## Metabolites identified in mouse plasma by reversed-phase LC-MS in negative ion mode

Blood plasma was taken by heart puncture from female CD-1 nude mice. Some were healthy; others carried subcutaneous xenografts of the human triple-negative breast cancer line MDA-MB-468 and received low-dose oral cyclophosphamide. Both sets of mice were fed either a control diet or a ketogenic diet very high in long- and medium-chain triglycerides, and the metabolites listed here were detected across all groups together. Many names were confirmed against reference standards by retention time and fragment spectra.

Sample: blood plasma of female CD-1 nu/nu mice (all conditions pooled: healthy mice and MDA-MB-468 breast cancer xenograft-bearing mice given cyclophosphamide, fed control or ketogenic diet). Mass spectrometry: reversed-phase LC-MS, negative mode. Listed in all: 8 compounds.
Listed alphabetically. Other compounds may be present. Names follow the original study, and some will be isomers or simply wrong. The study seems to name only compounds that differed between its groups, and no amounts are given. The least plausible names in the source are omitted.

• 2-Aminoadipic acid
• Acetoacetic acid
• Citrulline
• Glutamine
• N-Acetylglutamic acid
• N-Acetylglutamine
• Tyrosine
• Uric acid

The list includes acetoacetic acid, one of the two main ketone bodies made by the liver from fatty acids, alongside amino acids and urea-cycle-related compounds such as citrulline and N-acetylglutamic acid. N-acetylglutamic acid is the activator of carbamoyl phosphate synthetase I, the first step of the urea cycle. Because all diet and tumour groups are pooled, the list shows what was detected and not which condition it came from.